== Trp-Ser ==

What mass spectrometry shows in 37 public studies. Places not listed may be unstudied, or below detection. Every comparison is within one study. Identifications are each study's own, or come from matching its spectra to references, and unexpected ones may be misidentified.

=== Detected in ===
  feces (Mus musculus)  6 studies
  intestinal contents (Acrossocheilus fasciatus)  1 study
  cultured cells (Alexandrium pacificum)  1 study
  root (Arabidopsis thaliana)  1 study
  whole plant (Arabidopsis thaliana)  1 study
  fruiting body (Auricularia heimuer)  1 study
  intestinal contents (Cyprinus carpio)  1 study
  bulbil (Dioscorea polystachya)  1 study
  cultured cells (Escherichia coli)  1 study
  mycelium (Fusarium oxysporum)  1 study
  cecal contents (Gallus gallus)  1 study
  cecum (Gallus gallus)  1 study
  vagina (Homo sapiens)  1 study
  diabetic foot ulcer (Homo sapiens with Staphylococcus aureus)  1 study
  feces (Homo sapiens)  1 study
  colorectum (Homo sapiens)  1 study
  cultured cells (Komagataella phaffii)  1 study
  colon (Mus musculus)  1 study
  intestine (Mus musculus)  1 study
  cecal content (Mus musculus)  1 study
  colon contents (Mus musculus)  1 study
  longissimus dorsi muscle (Ovis aries)  1 study
  gill (Penaeus vannamei)  1 study
  flower (Piper sarmentosum)  1 study
  fruit (Piper sarmentosum)  1 study
  root (Piper sarmentosum)  1 study
  stem (Piper sarmentosum)  1 study
  leaf (Populus deltoides)  1 study
  phloem (Populus deltoides)  1 study
  fermented vegetable (microbial community with Brassica napus with Allium chrysanthum)  1 study

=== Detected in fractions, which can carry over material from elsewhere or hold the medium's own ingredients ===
  cultured cells, culture medium (Bacillus sp. HC-1)  1 study
  cultured cells, culture medium (Enterococcus faecium)  1 study
  cultured cells, culture medium (Gordonia sp. HAEJ-1)  1 study
  cultured cells, culture medium (Lacticaseibacillus rhamnosus)  1 study
  leaf surface, surface exudates (Lactuca sativa with Escherichia coli)  1 study
  cultured cells, culture medium (Leucobacter sp. HA-1 with Bacillus sp. HC-1)  1 study
  cultured cells, culture medium (Leucobacter sp. HA-1 with Gordonia sp. HAEJ-1)  1 study
  cultured cells, culture medium (Limosilactobacillus fermentum)  1 study
  cultured cells, culture medium (Rhizopus microsporus)  1 study

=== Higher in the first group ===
  caecal contents of juvenile BALB/c mice; LPS+OVA airway inflammation vs PBS control, females: 2.3x (n=5)
  feces of mice; DSS-induced colitis vs healthy: 3.2x (n=9)
  Huang Suan fermented vegetable made from young rapeseed pods and Allium chrysanthum; fermentation day 5 vs day 0: 16x (n=3)
  Huang Suan fermented vegetable made from young rapeseed pods and Allium chrysanthum; fermentation day 10 vs day 0: 12x (n=3)
  Huang Suan fermented vegetable made from young rapeseed pods and Allium chrysanthum; fermentation day 15 vs day 0: 11x (n=3)
  Huang Suan fermented vegetable made from young rapeseed pods and Allium chrysanthum; fermentation day 20 vs day 0: 10x (n=3)

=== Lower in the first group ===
  bulbils of field-grown Tiegun yam (Dioscorea polystachya); expansion stage (115 days) vs initiation stage (70 days): 7.1x (n=6)

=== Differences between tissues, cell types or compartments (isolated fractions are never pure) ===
  Populus deltoides; phloem vs leaf, untreated trees: 7.6x higher (n=3)